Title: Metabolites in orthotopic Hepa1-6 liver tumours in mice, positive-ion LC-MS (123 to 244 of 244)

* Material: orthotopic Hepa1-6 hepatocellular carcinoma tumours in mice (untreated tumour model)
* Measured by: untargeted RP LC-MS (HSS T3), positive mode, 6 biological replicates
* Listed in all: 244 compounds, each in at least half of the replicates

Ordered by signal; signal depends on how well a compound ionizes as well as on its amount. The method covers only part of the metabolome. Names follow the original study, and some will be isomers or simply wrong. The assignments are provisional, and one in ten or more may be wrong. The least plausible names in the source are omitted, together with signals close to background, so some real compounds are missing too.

rank,compound
123,CAR 12:0
124,Phe-Asp
125,Pro-Glu
126,N-Acetylarginine
127,Leu-Asp
128,Ser-Phe
129,Tyr-Pro
130,Lys-Asn
131,Pro-Met
132,Cys-Gly
133,Tyr-Thr
134,Tyr-Asn
135,Lys-Ser
136,Phe-Lys
137,Arg-Leu
138,Ser-Ile
139,Phosphoenolpyruvic acid
140,N6-Methyladenosine or 1-Methyladenosine
141,Lys-Phe
142,Oleoyl ethanolamide
143,Palmitoylethanolamide
144,Ile-His
145,1-Methylhistamine
146,Lys-Thr
147,Phe-His
148,Thr-Arg
149,Tyr-Ser
150,Glu-Tyr
151,Leu-Gly
152,Phe-Tyr
153,Asp-Phe
154,Ser-Leu
155,FMN
156,PE 18:1_18:1
157,Glu-Met
158,Pyroglutamic acid
159,Creatinine
160,Val-Tyr
161,Methionine
162,LPE 17:0
163,Gly-Leu
164,Serotonin
165,Sphingosine
166,LPE 15:0
167,Arg-Glu
168,Lys-Pro
169,DG 18:1_18:1
170,N1-Acetylspermidine
171,MG 18:1
172,5-Methylcytidine
173,Leu-Ala
174,Pro-Phe
175,Pro-Lys
176,Asp-Tyr
177,Deoxycytidine
178,Cystine
179,Ala-Val
180,Deoxyguanosine
181,Thymidine
182,Lys-Val
183,Leu-Val
184,SPB 18:0;O2
185,FA 20:5
186,Gly-His
187,Gly-Thr
188,5-Methyluridine
189,Arg-Ser
190,Trp-Asp
191,Thr-His
192,Deoxyadenosine
193,Val-Ile or Val-Leu
194,Thr-Ile or Thr-Leu
195,CAR 8:0
196,Gly-Ile
197,N-Acetylglucosamine
198,Pro-Gln
199,2'-Deoxyinosine
200,Biliverdin
201,Pro-Arg
202,Trp-Pro
203,CAR 10:0
204,Phe-Ile
205,Arg-Ala
206,Dimethylglycine or 2-Aminobutyric acid
207,Tyr-Leu
208,Phe-Ala
209,Val-Glu
210,Glu-Ser
211,Met-Glu
212,Val-Arg
213,Creatine
214,CAR 14:1
215,Hippuric acid
216,Picolinic acid
217,Leu-Met
218,Phe-Asn
219,Leu-Phe
220,Glycine
221,Phe-Trp
222,Ala-Arg
223,Ser-Lys
224,N-Acetylaspartic acid
225,Phe-Met
226,MG 18:0
227,Met-Met
228,CAR 12:1
229,CAR 10:1
230,Phe-Phe
231,Asp-Arg
232,1-Methylinosine
233,Met-Tyr
234,Ile-Met
235,Phe-Ser
236,His-Pro
237,Thr-Asp
238,CAR 14:2
239,Val-Val
240,Phe-Val
241,Trp-Thr
242,Leu-Trp
243,Thr-Ser
244,Ile-Trp